Title: Culture-medium metabolites of human VK2/E6E7 vaginal epithelial cells exposed to live Gardnerella vaginalis versus unexposed cells

VK2/E6E7 is an immortalized human vaginal epithelial cell line. The cells were exposed to live Gardnerella vaginalis for 24 hours, and their culture medium was compared with that of unexposed cells. G. vaginalis is the hallmark anaerobe of bacterial vaginosis and produces a pore-forming toxin that damages epithelial cells.

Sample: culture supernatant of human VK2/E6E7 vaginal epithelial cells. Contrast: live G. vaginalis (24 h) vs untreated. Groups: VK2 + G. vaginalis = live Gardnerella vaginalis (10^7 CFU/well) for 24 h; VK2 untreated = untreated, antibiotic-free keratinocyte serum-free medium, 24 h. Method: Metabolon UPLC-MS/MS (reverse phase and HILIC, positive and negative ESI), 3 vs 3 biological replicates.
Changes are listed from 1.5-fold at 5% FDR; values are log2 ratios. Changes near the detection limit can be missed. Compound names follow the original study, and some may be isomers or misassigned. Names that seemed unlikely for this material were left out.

Of 168 compounds tested, 17 were higher and 2 lower in “VK2 + G. vaginalis” than in “VK2 untreated”.

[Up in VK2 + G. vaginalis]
  NAD+; +3.8, 3/3 agree
  Spermidine; +2.9, 3/3 agree
  2-Hydroxy-3-methylbutyric acid; +2.9, 3/3 agree
  Guanosine; +2.7, 3/3 agree
  N-Acetylaspartic acid; +2.4, 3/3 agree
  N-Acetylglutamic acid; +2.1, 3/3 agree
  Guanine; +1.9, 3/3 agree
  N-Lactoylleucine; +1.7, 3/3 agree
  3'-AMP; +1.1, 3/3 agree
  Hypoxanthine; +1.0, 3/3 agree
  Cysteine-glutathione disulfide; +0.9, 3/3 agree
  N-Lactoylvaline; +0.9, 3/3 agree
  Glycerophosphoglycerol; +0.7, 3/3 agree
  Inosine; +0.7, 3/3 agree
  Ornithine; +0.6, 3/3 agree
  N1-Acetylspermidine; +0.6, 3/3 agree

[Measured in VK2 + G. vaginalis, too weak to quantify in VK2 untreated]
  2-Hydroxyisocaproic acid; 3/3 replicates

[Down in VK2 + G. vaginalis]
  5'-Methylthioadenosine; -1.4, 3/3 agree
  PC 16:0_16:1 (tentative); -0.9, 2/2 agree

The polyamine spermidine rises sharply, together with smaller increases in ornithine and N1-acetylspermidine, while 5'-methylthioadenosine falls. The large rise in NAD+ and in purines such as guanosine, guanine and hypoxanthine may partly reflect intracellular contents released from cells damaged by the bacterium.